Asp-Thr

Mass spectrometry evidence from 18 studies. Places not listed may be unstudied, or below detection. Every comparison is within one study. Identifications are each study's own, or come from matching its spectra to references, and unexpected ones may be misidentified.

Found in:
* feces (Mus musculus)	4 studies
* feces (Homo sapiens)	3 studies
* intestinal contents (Acrossocheilus fasciatus)	1 study
* inflorescence (Cannabis sativa)	1 study
* intestine (Eleutheronema tetradactylum)	1 study
* blood serum (Homo sapiens)	1 study
* anterior insular cortex (Macaca fascicularis)	1 study
* parietal cortex (Macaca fascicularis)	1 study
* primary visual cortex (Macaca fascicularis)	1 study
* blood serum (Mus musculus)	1 study
* feces (Mus musculus with Saccharomyces boulardii)	1 study
* gut contents (Mus musculus)	1 study
* kidney (Mus musculus)	1 study
* cultured cells (Saccharomyces cerevisiae)	1 study

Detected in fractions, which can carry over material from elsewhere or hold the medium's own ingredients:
* cultured cells, culture medium (Pseudarthrobacter oxydans)	2 studies
* cell suspension culture, soluble fraction (Arabidopsis thaliana)	1 study